# N-Stearoyltaurine

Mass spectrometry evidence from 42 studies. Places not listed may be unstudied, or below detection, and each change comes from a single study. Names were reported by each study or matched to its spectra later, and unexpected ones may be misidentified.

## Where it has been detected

* blood plasma (Homo sapiens); 8 studies
* blood serum (Mus musculus); 7 studies
* blood serum (Homo sapiens); 3 studies
* cecal contents (Mus musculus); 2 studies
* gastrocnemius muscle (Mus musculus); 2 studies
* liver (Mus musculus); 2 studies
* quadriceps muscle (Mus musculus); 2 studies
* brain (Mus musculus); 2 studies
* feces (Felis catus); 1 study
* HEK293 cells (Homo sapiens); 1 study
* Ramos cells (Homo sapiens); 1 study
* PC-3M cells (Homo sapiens); 1 study
* skin (Homo sapiens); 1 study
* patient-derived xenograft tumor (Homo sapiens with Mus musculus); 1 study
* breast tumor (Homo sapiens); 1 study
* leukocytes (Homo sapiens); 1 study
* feces (Homo sapiens); 1 study
* MCF-7 cells (Homo sapiens); 1 study
* MDA-MB-231 cells (Homo sapiens); 1 study
* glioblastoma xenograft (Homo sapiens with Mus musculus); 1 study
* pancreas (Homo sapiens); 1 study
* Panc 10.05 cells (Homo sapiens); 1 study
* lung (Mus musculus); 1 study
* blood plasma (Mus musculus); 1 study
* lens fiber cells (Mus musculus); 1 study
* epididymal white adipose tissue (Mus musculus); 1 study
* skeletal muscle (Mus musculus); 1 study
* visceral white adipose tissue (Mus musculus); 1 study
* prostate (Mus musculus); 1 study
* placenta (Mus musculus); 1 study
* fetal serum (Mus musculus); 1 study
* cerebral cortex (Mus musculus); 1 study
* embryonic fibroblasts (Mus musculus); 1 study
* striatum (Mus musculus); 1 study
* heart (Mus musculus); 1 study
* feces (Mus musculus); 1 study
* blood plasma (Rattus norvegicus); 1 study
* blood serum (Rattus norvegicus); 1 study

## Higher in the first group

* high-fat high-fructose diet vs basal diet (10 weeks) [blood plasma of male Sprague-Dawley rats]: 1.9x (n=6)
* acute GvHD onset vs no GvHD, both after allogeneic stem cell transplant [EDTA blood plasma of adults]: 1.6x (n=12)
* transplant recipients at acute GvHD onset vs healthy sibling donors [EDTA blood plasma of adults]: 1.9x (n=12)
* methylation-defective PKM2 (3RK) vs wild-type PKM2, both re-expressed in PKM2 knockout cells [human MCF-7 breast cancer cells]: 2.6x (n=4)
* KMT9α siRNA knockdown vs control siRNA (72 h) [human PC-3M prostate cancer cells]: 1.9x (n=6)
* Hi-MYC vs wild type, both on control diet [dorsolateral prostate lobes of 24-week-old FVB mice]: 1.6x (n=6)
* acute wound edge day 1 vs unwounded skin [skin biopsies from the lower leg of older human adults]: 2.7x (n=13)
* acute wound edge day 7 vs unwounded skin [skin biopsies from the lower leg of older human adults]: 3x (n=13)
* chronic venous ulcer edge vs unwounded skin [skin biopsies from the lower leg of older human adults]: 2.3x (n=9)